== Metabolite levels across withering time and in white, green and black tea made from Camellia sinensis 'Fuding Dabaicha' ==

Tea shoots from a single harvest of the Fuding Dabaicha cultivar were withered at 30 °C and 47% relative humidity and sampled from 0 to 28 hours, then dried after 36 hours to make white tea. Portions of the same leaves were made into green tea, where a short withering is followed by heat fixation that inactivates leaf enzymes, and into black tea, which is withered, rolled and fermented so that polyphenol oxidase converts catechins into theaflavins and other pigments. Hot-water extracts were profiled by untargeted LC-MS in positive ion mode.

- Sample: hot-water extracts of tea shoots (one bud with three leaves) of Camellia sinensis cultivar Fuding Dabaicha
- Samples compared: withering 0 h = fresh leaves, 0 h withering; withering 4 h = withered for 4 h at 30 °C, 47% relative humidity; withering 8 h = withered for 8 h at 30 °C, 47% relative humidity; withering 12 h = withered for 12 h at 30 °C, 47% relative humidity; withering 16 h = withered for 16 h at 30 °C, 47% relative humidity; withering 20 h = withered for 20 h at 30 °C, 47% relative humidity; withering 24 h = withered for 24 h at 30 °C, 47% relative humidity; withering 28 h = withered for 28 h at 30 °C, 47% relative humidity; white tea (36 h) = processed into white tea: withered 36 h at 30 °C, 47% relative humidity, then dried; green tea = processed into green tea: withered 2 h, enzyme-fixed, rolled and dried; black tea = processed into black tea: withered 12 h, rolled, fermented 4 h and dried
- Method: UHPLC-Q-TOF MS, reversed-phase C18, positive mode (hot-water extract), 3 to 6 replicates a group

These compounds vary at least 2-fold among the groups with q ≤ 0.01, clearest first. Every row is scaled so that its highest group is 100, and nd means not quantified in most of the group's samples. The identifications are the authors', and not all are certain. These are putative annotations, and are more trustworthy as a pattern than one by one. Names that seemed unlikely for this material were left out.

molecule,withering 0 h,withering 4 h,withering 8 h,withering 12 h,withering 16 h,withering 20 h,withering 24 h,withering 28 h,white tea (36 h),green tea,black tea
Gallocatechin gallate (tentative),100,49,87,90,79,57,53,47,51,91,<1
Gallocatechin (tentative),100,64,89,77,67,39,42,33,39,99,1
Theaflavin (tentative),2,16,4,19,21,25,26,27,27,3,100
Epigallocatechin (tentative),96,67,87,69,66,51,52,45,52,100,1
Procyanidin B3,94,65,69,58,61,40,41,38,36,100,4
N-(1-Deoxy-1-fructosyl)leucine,5,19,15,14,26,50,43,67,52,7,100
Tyrosine (tentative),6,22,53,80,86,95,92,100,96,14,53
Leucine (tentative),8,23,56,80,91,96,95,89,100,16,66
Quercetin triglucoside,84,73,92,75,84,100,81,88,79,84,8
Phenylalanine (tentative),9,12,43,84,100,87,97,84,98,18,61
Lysine (tentative),9,19,53,79,94,92,93,81,100,15,56
Procyanidin B5,100,69,69,73,65,41,51,42,41,92,9
Valine (tentative),6,21,53,76,92,98,98,93,100,14,60
Epicatechin 3-O-(3-O-methylgallate),18,83,49,56,50,85,30,100,62,28,10
Isoleucine (tentative),10,35,72,88,95,100,93,93,94,23,78
Myricetin 3-galactoside (tentative),71,82,90,82,87,93,79,100,81,80,11
Myricetin 3-glucoside,84,85,100,86,81,99,84,95,85,97,13
Proline (tentative),10,22,51,78,85,100,94,90,98,14,68
Procyanidin B2 (tentative),95,74,85,83,86,60,72,63,63,100,14
Catechin (tentative),100,83,92,87,78,49,53,41,42,100,15
Epicatechin (tentative),100,75,89,74,74,51,55,46,53,100,15
Epicatechin 3-glucoside,99,49,76,54,67,49,60,44,62,100,13
Procyanidin B1 (tentative),98,74,79,78,82,58,66,70,62,100,15
Epigallocatechin gallate (tentative),93,78,87,87,86,84,83,82,84,100,12
Theanine glucoside,100,86,40,20,28,33,35,48,55,41,73
Guanosine (tentative),25,97,40,25,27,27,23,27,29,32,100
Galloyl glucose,100,42,45,39,36,39,35,37,37,72,19
Epigallocatechin digallate,80,25,60,50,72,38,66,17,84,100,54
Glycerophosphocholine,32,23,48,76,72,93,69,100,58,36,13
Cryptochlorogenic acid,81,71,77,89,81,91,92,100,71,75,25
Tryptophan (tentative),31,44,72,80,93,90,91,85,100,47,72
Benzyl beta-primeveroside,86,100,89,73,82,68,73,61,78,90,14
ADP,91,27,70,49,48,40,35,37,33,100,22
Histidine (tentative),33,28,63,86,96,88,93,78,100,37,41
AMP,67,91,100,94,76,93,82,90,76,58,33
Adenosine (tentative),67,100,80,51,47,47,38,45,43,64,49
Rutin (tentative),52,45,81,76,77,61,100,75,79,94,69
Kaempferol 3-(6''-galloylglucoside),79,62,73,50,57,76,48,49,100,75,44
Aspartic acid (tentative),100,58,79,62,51,59,53,52,53,89,47
Threonine (tentative),48,64,90,100,91,90,85,84,80,45,61
3-O-p-Coumaroylquinic acid,58,100,47,67,53,76,64,82,55,59,68
4-Coumaroylquinic acid,69,100,85,90,30,94,84,100,78,70,56
Kaempferol 3-O-arabinoside (tentative),44,70,62,59,62,85,56,100,62,54,45

Free amino acids such as valine, leucine, tyrosine, phenylalanine and proline are low in fresh leaves and green tea, rise over the first 16–20 hours of withering and then stay high. Most monomeric catechins and procyanidins decline during withering (epigallocatechin gallate only slightly) and fall to 15% or less of their peak in black tea, where theaflavin peaks. Each processed tea came from one manufacturing lot, so the groups show processing of a single batch of leaves.